# Metabolites of Ixodes scapularis ISE6 tick cells 1 h after infection with Anaplasma phagocytophilum (rows 1–248 of 496)

ISE6 embryonic cells from the tick Ixodes scapularis were exposed to Anaplasma phagocytophilum for 1 h and then pelleted for metabolite profiling. A. phagocytophilum is an obligate intracellular bacterium transmitted by this tick and causes human granulocytic anaplasmosis. The bacteria were grown in human HL-60 cells, freed from them by needle passage and cleared of cell debris by low-speed centrifugation before being added to the tick cells.

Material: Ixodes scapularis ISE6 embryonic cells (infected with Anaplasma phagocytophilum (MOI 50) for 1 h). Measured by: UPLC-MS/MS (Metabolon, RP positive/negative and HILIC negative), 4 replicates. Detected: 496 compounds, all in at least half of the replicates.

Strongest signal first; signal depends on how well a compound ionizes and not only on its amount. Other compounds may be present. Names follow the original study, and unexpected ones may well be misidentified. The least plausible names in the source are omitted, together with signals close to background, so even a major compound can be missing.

Rank	Name	Found in
1	Proline	4/4
2	Glutamic acid	4/4
3	Glutamine	4/4
4	Betaine	4/4
5	Arginine	4/4
6	Phenylalanine	4/4
7	4-Guanidinobutanoic acid	3/4
8	Threonine	4/4
9	Methionine	4/4
10	Valine	4/4
11	Alanine	4/4
12	Leucine	4/4
13	Isoleucine	4/4
14	Asparagine	4/4
15	Choline	4/4
16	Carnitine	4/4
17	Oleic acid or Vaccenic acid	4/4
18	Serine	4/4
19	Glycerophosphoethanolamine	4/4
20	PC 18:0_18:1	4/4
21	CAR 2:0	3/4
22	PC 18:1_18:1	4/4
23	Glycerophosphocholine	4/4
24	Glutathione	4/4
25	Creatine	4/4
26	Malic acid	4/4
27	Lysine	4/4
28	Phosphocholine	4/4
29	Nicotinic acid	4/4
30	PC 16:0_18:1	4/4
31	AMP	4/4
32	Deoxycarnitine	4/4
33	Stearic acid	4/4
34	Glycine	4/4
35	PE 18:1_18:1	4/4
36	Phosphate	4/4
37	Palmitic acid	4/4
38	CAR 3:0	4/4
39	Cysteine	4/4
40	myo-Inositol	4/4
41	SM 36:0;O2 (tentative)	4/4
42	SM 38:2;O2 (tentative)	4/4
43	Pyroglutamine (tentative)	4/4
44	Cer 18:0;O2/18:0 (tentative)	4/4
45	SM 38:0;O2 (tentative)	4/4
46	PE 18:0_18:1	4/4
47	PE P-18:0/18:2 (tentative)	4/4
48	SM 34:1;O2	4/4
49	Adenine	4/4
50	Succinic acid	4/4
51	SM 18:0;O2/16:0 (tentative)	4/4
52	2-Oxoglutaric acid	4/4
53	SM 18:1;O2/22:1 or SM 18:2;O2/22:0 or SM 16:1;O2/24:1 (tentative)	4/4
54	PE 16:0_18:1	4/4
55	Cer 18:0;O2/16:0	4/4
56	SM 18:1;O2/24:1 or SM 18:2;O2/24:0 (tentative)	4/4
57	PS 18:0_18:1	4/4
58	Cer 18:1;O2/18:0 (tentative)	4/4
59	Glucose	4/4
60	Tyrosine	4/4
61	Tryptophan	4/4
62	Hydroxyproline	4/4
63	Cer 38:1;O2 (tentative)	4/4
64	Guanine	3/4
65	Histidine	4/4
66	Cer 18:1;O2/16:0	4/4
67	PE P-18:0/18:1	4/4
68	SM 38:1;O2 (tentative)	4/4
69	PC 18:1_18:2 (tentative)	4/4
70	3-Hydroxy-3-methylglutaric acid	4/4
71	Methionine sulfoxide	4/4
72	Hypoxanthine	4/4
73	SM 18:1;O2/22:0 (tentative)	4/4
74	SPB 20:1;O2 (tentative)	4/4
75	PC 16:0_16:1 (tentative)	4/4
76	Creatinine	4/4
77	SM 18:0;O2/22:0 (tentative)	4/4
78	PI 18:0_18:1 (tentative)	4/4
79	Lactic acid	4/4
80	Pantothenic acid	4/4
81	gamma-Glu-Ala	4/4
82	N-Acetylglucosamine or N-Acetylgalactosamine	4/4
83	Phosphoserine	4/4
84	SM 18:1;O2/18:1 or SM 18:2;O2/18:0	4/4
85	Cholesterol	4/4
86	Aspartic acid	4/4
87	PS 18:1_18:1	4/4
88	Imidazoleacetic acid	3/4
89	Guanidoacetic acid	4/4
90	Fumaric acid	4/4
91	Uridine	4/4
92	Adenosine	4/4
93	Linoleic acid	4/4
94	Pyroglutamic acid	4/4
95	PE 18:1_18:2 (tentative)	4/4
96	Spermidine	4/4
97	SM 18:1;O2/18:0	4/4
98	Cytidine	3/4
99	5-Aminopentanoic acid	3/4
100	Palmitoleic acid	4/4
101	PC 18:0_20:4	4/4
102	PE 16:0_18:2	4/4
103	EPA	4/4
104	3-Methylhistidine	4/4
105	PE P-18:0/20:4 (tentative)	4/4
106	N6,N6,N6-Trimethyllysine	4/4
107	PG 16:0_18:1	4/4
108	2-Hydroxyglutaric acid	4/4
109	3-Methyl-2-oxovaleric acid	4/4
110	PI 18:1_18:1	4/4
111	gamma-Glu-Cys	4/4
112	Cer 18:2;O2/18:0 (tentative)	4/4
113	Argininosuccinic acid	4/4
114	3-Amino-2-piperidone	4/4
115	PC 16:0_20:4	4/4
116	beta-Alanine	4/4
117	UDP-glucuronic acid	4/4
118	PC P-16:0/18:1 (tentative)	4/4
119	Glutathione disulfide	4/4
120	PE 18:0_20:4	4/4
121	gamma-Glu-Val	4/4
122	Sphinganine	4/4
123	5'-Methylthioadenosine	4/4
124	gamma-Glu-Thr	4/4
125	SM 18:2;O2/16:0 or SM 18:1;O2/16:1 (tentative)	4/4
126	Fructoselysine	4/4
127	LPE 18:1	4/4
128	CAR 5:0	4/4
129	Pipecolic acid	4/4
130	PE P-16:0/20:4 (tentative)	4/4
131	1-Methylhistidine	4/4
132	gamma-Glu-Met	4/4
133	Ornithine	4/4
134	Myristic acid	4/4
135	PE P-16:0/18:1 (tentative)	4/4
136	LPE P-18:1 (tentative)	4/4
137	Ketoleucine	4/4
138	PE 18:1_20:4 (tentative)	4/4
139	LPC 18:1	4/4
140	Pro-Hyp	4/4
141	Agmatine	4/4
142	Pyridoxal	4/4
143	CAR 18:1	4/4
144	Phosphoethanolamine	4/4
145	LPE 18:0	4/4
146	Erythronic acid (tentative)	4/4
147	Hypotaurine	4/4
148	gamma-Glu-Glu	4/4
149	PC 18:0_22:6	4/4
150	PC 18:0_18:0	4/4
151	FA 18:3	4/4
152	N6,N6-Dimethyladenosine	4/4
153	Ergothioneine	4/4
154	PC 16:0_16:0	4/4
155	PC 16:0_18:3 (tentative)	4/4
156	Guanosine	4/4
157	CAR 4:0	4/4
158	SM 33:1;O2 (tentative)	4/4
159	LPC 18:0	4/4
160	PC 18:1_22:6 (tentative)	4/4
161	LPE P-18:0 (tentative)	4/4
162	SM 18:1;O2/14:0 or SM 16:1;O2/16:0 (tentative)	4/4
163	Docosahexaenoic acid	4/4
164	3-Aminoisobutyric acid	3/4
165	LPC 16:0	4/4
166	3-Methyl-2-oxobutanoic acid	4/4
167	Cytosine	4/4
168	Sulfate (tentative)	4/4
169	PC 14:0_16:0	4/4
170	SPB 16:0;O2 (tentative)	4/4
171	Arachidic acid	4/4
172	FA 20:3	4/4
173	2'-CMP or 3'-CMP	4/4
174	PE 16:0_20:4 (tentative)	4/4
175	PI 16:0_18:1 (tentative)	4/4
176	SM 42:3;O2 (tentative)	4/4
177	Galactose 1-phosphate	4/4
178	3'-AMP	4/4
179	Inosine	4/4
180	CAR 4:0;OH	4/4
181	Cys-Gly	4/4
182	CAR 18:0	4/4
183	FA 17:1	4/4
184	Sucrose	4/4
185	gamma-Glu-Ser	4/4
186	gamma-Glu-Gly	4/4
187	Citrulline	4/4
188	LacCer 18:1;O2/16:0	4/4
189	Pyruvic acid	4/4
190	PC P-16:0/18:2 (tentative)	4/4
191	Pentadecanoic acid	4/4
192	N-Acetylserine	4/4
193	S-(1,2-Dicarboxyethyl)glutathione	4/4
194	Cystathionine	4/4
195	Heptadecanoic acid	4/4
196	S-Adenosylmethionine	4/4
197	FA 22:5	4/4
198	Sphingosine	4/4
199	N-Monomethylarginine	4/4
200	Threonic acid	4/4
201	Kynurenine	4/4
202	PC P-16:0/20:4 (tentative)	4/4
203	LPE 16:0	4/4
204	SM 35:1;O2	4/4
205	2-Hydroxypalmitic acid	4/4
206	N-Acetylglucosaminylasparagine	4/4
207	PC P-16:0/16:0 (tentative)	4/4
208	Pyridoxamine	4/4
209	gamma-Glu-His	4/4
210	Cer 40:2;O2 (tentative)	4/4
211	SM 41:2;O2 (tentative)	4/4
212	1-Pyrroline-5-carboxylic acid	4/4
213	3'-UMP	4/4
214	CDP-choline	4/4
215	dAMP	4/4
216	PC P-16:0/16:1 (tentative)	4/4
217	1-Methyladenosine	4/4
218	7-Methylguanine	4/4
219	Dimethylglycine	4/4
220	DOPA	4/4
221	FA 20:1	4/4
222	Pyridoxamine 5'-phosphate	4/4
223	LPI 18:0	4/4
224	epsilon-(gamma-Glutamyl)lysine	4/4
225	PC 14:0_20:4 (tentative)	4/4
226	SM 18:1;O2/23:0 (tentative)	4/4
227	PE P-16:0/18:2 (tentative)	4/4
228	NAD+	4/4
229	3-Dehydrosphinganine	4/4
230	3'-GMP	4/4
231	Mead acid	4/4
232	Pro-Gly	4/4
233	HexCer 18:1;O2/16:0	4/4
234	Cysteine-glutathione disulfide	4/4
235	LPE P-16:0 (tentative)	4/4
236	N-Acetylneuraminic acid	4/4
237	4-Aminobenzoic acid	4/4
238	Adenylosuccinic acid	4/4
239	N6-Carboxymethyllysine	4/4
240	PE 18:2_18:2 (tentative)	4/4
241	Xanthine	4/4
242	3-Phosphoglyceric acid	4/4
243	Glyceric acid	4/4
244	SM 18:0;O2/14:0 (tentative)	4/4
245	Fructose	4/4
246	PG 18:0_18:1	4/4
247	Mannose	4/4
248	PI 18:0_20:4	4/4

Proline, glutamate, glutamine and betaine are the most abundant compounds, and amino acids, carnitines and membrane phospholipids fill the upper ranks. The pellet contains tick cells together with bound or internalized bacteria, and some material may have been carried over from the human HL-60 cells used to grow the bacteria.